## Small molecules in milk from sows fed a standard diet without added thiamine

Milk was collected from sows fed a standard diet with no thiamine supplement during gestation and lactation, the control group in a study of dietary thiamine. Thiamine (vitamin B1) becomes thiamine pyrophosphate, the cofactor for pyruvate dehydrogenase, 2-oxoglutarate dehydrogenase, transketolase and the branched-chain keto acid dehydrogenase. Milk extracts were profiled by untargeted hydrophilic-interaction liquid chromatography with high-resolution mass spectrometry in positive ion mode.

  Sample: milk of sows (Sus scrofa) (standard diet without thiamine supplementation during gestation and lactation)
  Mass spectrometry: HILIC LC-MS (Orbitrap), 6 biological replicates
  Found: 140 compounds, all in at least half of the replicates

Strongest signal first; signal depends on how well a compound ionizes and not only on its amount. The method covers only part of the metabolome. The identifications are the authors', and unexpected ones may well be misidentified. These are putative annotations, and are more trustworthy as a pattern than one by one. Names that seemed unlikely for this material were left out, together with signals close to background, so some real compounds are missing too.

  Oleic acid
  Isovalerylcarnitine
  Linoleic acid
  Lactic acid
  Creatine
  Creatinine
  Uracil
  SM 34:1;O2
  Glycerophosphocholine
  Choline
  Betaine
  Palmitic acid
  SM 18:1;O2/24:1
  Arachidonic acid
  PC 16:0_16:0
  PC 16:0_18:2
  PC 18:1_18:1
  3-Methyl-2-oxovaleric acid
  Pyruvic acid
  CAR 4:0
  Taurine
  PE P-16:0/20:4
  Citric acid
  PC 14:0_18:1
  Nicotinamide
  Indoxyl sulfate
  LPE 18:1
  3'-Sialyllactose
  SM 18:1;O2/18:0
  PE 18:1_18:1
  4-Pyridoxic acid
  Isoleucine
  FA 22:6
  3-Methyl-2-oxobutanoic acid
  Uridine
  PC 14:0_16:0
  Cer 18:1;O2/16:0
  SM 18:1;O2/22:0
  CAR 3:0
  Carnitine
  myo-Inositol
  PS 18:0_18:2
  N-Acetylgalactosamine
  Myristic acid
  Hypoxanthine
  2-Hydroxybutyric acid
  FA 24:1
  PE 16:0_18:1
  Glutamic acid
  PE 16:0_18:2
  Pyroglutamic acid
  Pantothenic acid
  5'-Methylthioadenosine
  FA 20:1
  Inosine
  N-Acetyllactosamine
  Glutamine
  Glycerophosphoethanolamine
  Malic acid
  Tyrosine
  Thymidine
  Proline
  LPC O-18:1
  Xanthine
  CAR 18:1
  LPE 16:0
  CAR 6:0
  Guanosine
  Valine
  CAR 16:0
  Allantoin
  MG 18:2
  Lauric acid
  Adenosine
  Glyceric acid
  LPC O-16:1
  CAR 4:0;OH
  Capric acid
  3-Hydroxy-3-methylglutaric acid
  Methionine
  PE 18:0_20:4
  Histidine
  Succinic acid
  CAR 18:2
  Gluconic acid
  CAR 14:0
  N1-Methyl-2-pyridone-5-carboxamide
  Pseudouridine
  Aspartic acid
  Caprylic acid
  N-Acetylneuraminic acid
  2-Hydroxyisocaproic acid
  2-Oxoglutaric acid
  Serine
  alpha-Tocopherol
  Hydrocinnamic acid
  LPC 14:0
  2-Hydroxyglutaric acid
  Threonine
  Riboflavin
  Uric acid
  UDP-N-acetylglucosamine
  Lacto-N-tetraose
  Cytidine
  Orotic acid
  Lysine
  Pentadecanoic acid
  1-Methyladenosine
  ADMA
  Carnosine
  2-Hydroxy-3-methylbutyric acid
  Ergothioneine
  N-Acetylglutamic acid
  CAR 10:0
  CAR 8:0
  LPC 17:0
  Phosphoserine
  N-Acetylaspartic acid
  cis-Aconitic acid
  Gly-Pro
  N-Acetylglutamine
  Trimethylamine N-oxide
  Asparagine
  Retinol
  1-Methylhistidine
  N-Acetylmethionine
  Isovalerylglycine
  6'-Sialyl-N-acetyllactosamine
  3-Hydroxyisovaleric acid
  Indole-3-propionic acid
  N-Acetylhistidine
  UDP-galactose
  Gly-Leu
  Thiamine
  Glutarylcarnitine
  GDP-fucose
  LPE 14:0
  Lacto-N-triaose
  N-Glycolylneuraminic acid
  Citrulline

The most intense signals are oleic and linoleic acid, isovalerylcarnitine, lactate and creatine, followed by creatinine, uracil and milk-fat-globule membrane lipids such as sphingomyelins and phosphatidylcholines. Choline, glycerophosphocholine and betaine are prominent, and so are milk oligosaccharides such as 3'-sialyllactose and N-acetyllactosamine, together with a series of acylcarnitines. Signal intensity in positive-mode electrospray depends strongly on how readily each compound ionizes, so ranks between chemical classes are not a measure of relative amounts.